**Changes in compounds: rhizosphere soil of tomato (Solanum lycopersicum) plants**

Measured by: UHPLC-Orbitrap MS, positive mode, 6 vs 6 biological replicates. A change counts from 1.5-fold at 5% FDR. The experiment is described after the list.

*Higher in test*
Compound,Fold change,Replicates agreeing,q
Pro-Ile,3.8x,6/6,9e-05
Cytosine,3.2x,6/6,1e-06
Deoxyadenosine,3.1x,6/6,2e-05
Phenylalanine,3x,6/6,0.0002
Phe-Pro,2.8x,6/6,2e-05
Guanine,2.6x,6/6,4e-06
N-Feruloyltyramine,2.1x,6/6,0.002
Guanosine,2.1x,6/6,0.0003
Leu-Phe,1.9x,6/6,0.004
Proline,1.7x,6/6,0.001

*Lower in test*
Name,Fold change,Replicates agreeing,q
Tomatine,5.7x,6/6,1e-06
Trehalose,1.5x,6/6,0.008

What differed: 35 °C vs 25 °C, both inoculated with Ralstonia solanacearum. Tomato plants inoculated with the bacterial wilt pathogen Ralstonia solanacearum were grown at either 35 °C or 25 °C. Bacterial wilt is known to become more severe at high temperature. Rhizosphere soil brushed from the roots was profiled by untargeted LC-MS in positive ion mode.

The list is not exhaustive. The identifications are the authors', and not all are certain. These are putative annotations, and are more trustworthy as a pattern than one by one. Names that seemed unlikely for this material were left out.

At the higher temperature, dipeptides, phenylalanine, proline and nucleobases and nucleosides such as cytosine, guanine and deoxyadenosine rise. The glycoalkaloid tomatine falls sharply. Uninoculated plants do not show these shifts with heat, so they probably reflect how temperature alters the course of infection, such as more advanced disease, rather than a direct effect of heat on the soil.